## Kava (Piper methysticum) crown root peel versus peeled crown root: positive-mode LC-MS secondary metabolites

Dried crown roots from mature plants of the noble kava cultivar Loa Leka, grown in Fiji, were split into the outer peel and the peeled inner root, then extracted in ethanol and profiled by reverse-phase LC-MS. Kava's neuroactive effects come mainly from kavalactones, a family of styryl-pyrone lactones such as kavain, yangonin and methysticin. The roots also contain flavokavains, which are chalcones. Traditional preparations use peeled roots, which is why the peel is compared with the inner root here.

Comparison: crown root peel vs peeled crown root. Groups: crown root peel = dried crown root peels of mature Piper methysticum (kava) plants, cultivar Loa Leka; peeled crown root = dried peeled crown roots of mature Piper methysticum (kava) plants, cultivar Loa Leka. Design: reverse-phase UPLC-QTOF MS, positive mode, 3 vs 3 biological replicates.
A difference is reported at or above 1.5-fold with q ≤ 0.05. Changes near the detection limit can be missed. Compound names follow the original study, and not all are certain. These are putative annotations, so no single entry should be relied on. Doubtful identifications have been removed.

Of 15 compounds compared, 1 was higher and 2 lower in “crown root peel” than in “peeled crown root”.

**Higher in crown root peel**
  10-Methoxyyangonin [1.7×, q=0.02]

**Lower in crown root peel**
  Flavokawain B [2.6×, q=0.001]
  p-Hydroxykavain [1.8×, q=0.02]

The kavalactone 10-methoxyyangonin is higher in the peel, while flavokawain B, a chalcone, and p-hydroxykavain are lower there than in the peeled root. Identifications rest on accurate mass and database matching rather than on authentic standards, so they are putative.